# Sphingolipids and neutral lipids of Saccharomyces cerevisiae cells, positive-ion nanoflow LC-MS/MS

Yeast cells (strain FW1511) were grown in synthetic complete medium lacking uracil, first with glucose and then moved to raffinose with added galactose at 30 °C before harvest. Lipids were extracted with chloroform and methanol and analysed by nanoflow reverse-phase chromatography with high-resolution tandem mass spectrometry in positive ion mode. In yeast, ceramides are converted into the complex sphingolipids inositol phosphorylceramide (IPC), mannosyl-IPC (MIPC) and mannosyl-diinositol-phosphorylceramide (M(IP)2C), while sterol esters (SE) and triacylglycerols (TG) are storage lipids.

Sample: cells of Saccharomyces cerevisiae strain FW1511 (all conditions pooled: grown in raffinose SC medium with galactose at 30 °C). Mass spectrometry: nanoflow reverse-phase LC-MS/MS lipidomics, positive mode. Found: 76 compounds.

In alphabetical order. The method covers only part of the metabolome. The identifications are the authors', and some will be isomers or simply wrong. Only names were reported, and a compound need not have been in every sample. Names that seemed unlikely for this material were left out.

* Cer 42:0;O2
* Cer 42:0;O3
* Cer 42:0;O4
* Cer 44:0;5
* Cer 44:0;O2
* Cer 44:0;O3
* Cer 44:0;O4
* Cer 46:0;2
* Cer 46:0;3
* Cer 46:0;4
* Cer 46:0;5
* DG 30:2
* DG 32:0
* DG 32:1
* DG 32:2
* DG 34:0
* DG 34:1
* DG 34:2
* DG 36:0
* DG 36:1
* DG 36:2
* IPC 42:0;O2
* IPC 42:0;O3
* IPC 42:0;O4
* IPC 44:0;O2
* IPC 44:0;O3
* IPC 44:0;O4
* IPC 44:0;O5
* IPC 46:0;O2
* IPC 46:0;O3
* IPC 46:0;O4
* IPC 46:0;O5
* M(IP)2C 44:0;O4
* M(IP)2C 46:0;O3
* M(IP)2C 46:0;O4
* MG 16:0
* MG 16:1
* MG 18:0
* MG 18:1
* MIPC 42:0;O4
* MIPC 44:0;O2
* MIPC 44:0;O3
* MIPC 44:0;O4
* MIPC 44:0;O5
* MIPC 46:0;O2
* MIPC 46:0;O3
* MIPC 46:0;O4
* MIPC 46:0;O5
* SE 44:1
* SE 44:2
* SE 44:3
* SE 44:4
* SE 46:1
* SE 46:2
* SE 46:3
* SE 46:4
* TG 46:0
* TG 46:1
* TG 46:2
* TG 46:3
* TG 48:0
* TG 48:1
* TG 48:2
* TG 48:3
* TG 50:0
* TG 50:1
* TG 50:2
* TG 50:3
* TG 52:0
* TG 52:1
* TG 52:2
* TG 52:3
* TG 54:0
* TG 54:1
* TG 54:2
* TG 54:3

All ceramide-based species have 42 to 46 carbons, no double bonds and two to five oxygens on the backbone and acyl chain. This fits yeast sphingolipids, which typically combine a phytosphingosine-type base with a hydroxylated very-long-chain C26 fatty acid. The triacylglycerols carry at most three double bonds, about one per chain, reflecting the largely mono-unsaturated fatty acids of yeast; the double-bond counts of the sterol esters also include those of the sterol itself.